Genistin

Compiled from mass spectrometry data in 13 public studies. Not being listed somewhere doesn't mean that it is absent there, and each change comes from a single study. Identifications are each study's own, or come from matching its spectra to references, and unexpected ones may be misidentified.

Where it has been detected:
feces (Mus musculus) [3 studies]
intestinal contents (Mus musculus) [3 studies]
colon contents (Mus musculus) [2 studies]
ileal contents (Gallus gallus) [1 study]
jejunal contents (Gallus gallus) [1 study]
root (Glycine max) [1 study]
duodenal contents (Mus musculus) [1 study]
jejunal contents (Mus musculus) [1 study]
ileal contents (Mus musculus) [1 study]
colonic contents (Mus musculus) [1 study]
gut contents (Mus musculus) [1 study]
intestinal contents (Mus musculus with Escherichia coli) [1 study]

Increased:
feces of mice | DSS-induced colitis vs healthy | 36-fold (n=9)

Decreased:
feces of male C57BL/6 mice | doxorubicin (5 mg/kg weekly, 5 weeks) vs saline | 1.9-fold (n=8)
roots of soybean (Glycine max) plants | salt stress vs untreated | 3.1-fold (n=4)